== Metabolites identified in feces of hepatitis B virus model mice by positive-mode LC-MS ==

Mice in a hepatitis B virus model were left untreated or given entecavir or another intervention, and their fecal pellets were analysed by untargeted reverse-phase LC-MS/MS in positive ion mode. Entecavir is a nucleoside analogue that inhibits replication of the viral genome by the HBV polymerase. The list gives the compounds identified across all samples together, without amounts.

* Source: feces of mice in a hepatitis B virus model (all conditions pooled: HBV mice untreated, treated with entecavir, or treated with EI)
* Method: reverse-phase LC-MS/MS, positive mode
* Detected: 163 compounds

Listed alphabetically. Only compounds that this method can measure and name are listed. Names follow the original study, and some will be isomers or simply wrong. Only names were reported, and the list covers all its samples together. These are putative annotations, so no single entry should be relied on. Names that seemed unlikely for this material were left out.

1-Methyladenosine; 1-Methylguanine; 12-Ketochenodeoxycholic acid; 2'-Deoxyinosine; 2-Aminobutyric acid; 3-Hydroxy-7,12-dioxocholanoic acid; 3-Oxocholic acid; 4-Pyridoxic acid; 5-Hydroxyindoleacetic acid; 7-Ketodeoxycholic acid; 9,10-DiHOME; Ala-Glu; Ala-Ile; Ala-Leu; Ala-Phe; Ala-Pro; Alanine; Arginine; Asn-Trp; Azelaic acid.
Biliverdin; Biotin; CAR 12:0; CAR 14:0; CAR 16:0; CAR 16:1; CAR 18:2; CAR 2:0; CAR 4:0; Carnitine; Chenodeoxycholic acid; Cholic acid; Choline; Citrulline; Cytosine; Daidzein; dAMP; Deoxyadenosine; Deoxyguanosine; Deoxyuridine.
dGMP; Diaminopimelic acid; Dihydrodaidzein; Equol; FA 20:1; Ferulic acid; Fructose; gamma-Linolenic acid; Genistein; Glu-Ile; Glu-Leu; Glu-Phe; Glu-Tyr; Glu-Val; Glucuronic acid; Glutamic acid; Gly-Ile; Gly-Met; Gly-Val; Glycitein.
Guanosine; Histamine; Histidine; Hyocholic acid; Ile-Ala; Ile-Leu; Ile-Ser; Ile-Thr; Indole-3-acetic acid; Indole-3-carboxaldehyde; Indole-3-carboxylic acid; Indole-3-propionic acid; Inosine; Isohyodeoxycholic acid; Isovalerylglycine; Kynurenic acid; Leu-Ala; Leu-Gln; Leu-Glu; Leu-Gly.
Leu-Thr; Leu-Trp; Leu-Val; LPC 16:1; LPC 18:1; LPC 22:6; LPE 16:0; LPE 16:1; LPE 18:0; Lys-Pro; Methionine; Methionine sulfoxide; MG 16:0; MG 18:0; MG 18:1; Murideoxycholic acid; N-Acetylleucine; N-Acetylmethionine; N-Acetylneuraminic acid; N-Acetylphenylalanine.
N-Acetyltyrosine; N8-Acetylspermidine; Nicotinamide; Nicotinic acid; Ornithine; Palmitoylethanolamide; Pantothenic acid; PC 16:0_18:2; Phe-Glu; Phe-Phe; Phe-Pro; Phenethylamine; Phenylalanine; Pheophorbide A; Phytosphingosine; Pipecolic acid; Pro-Ala; Pro-Gly; Pro-Ile; Proline.
Protoporphyrin IX; Pyridoxine; Pyroglutamic acid; Riboflavin; Ser-Phe; Ser-Pro; Ser-Trp; Ser-Val; Serine; Soyasaponin I; Stachydrine; Stearoyl ethanolamide; Taurine; Thiamine; Thr-Pro; Thr-Trp; Thymidine; Thymine; Trehalose; Trp-Glu.
Trp-Met; Tryptophan; Tyr-Ile; Tyr-Lys; Tyr-Pro; Tyr-Ser; Tyrosine; Uracil; Urobilin; Urocanic acid; Val-Ala; Val-Gln; Val-Gly; Val-Ile; Val-Phe; Val-Pro; Val-Ser; Val-Trp; Val-Tyr; Val-Val.
Valine; Xanthosine; Xanthurenic acid.

Plant-derived compounds from the chow appear, including soy isoflavones, soyasaponin I, stachydrine and the chlorophyll breakdown product pheophorbide A. Urobilin is also present; it is the gut-bacterial product of bilirubin. Acylcarnitines, mouse bile acids such as hyocholic and murideoxycholic acid, and many dipeptides round out the list.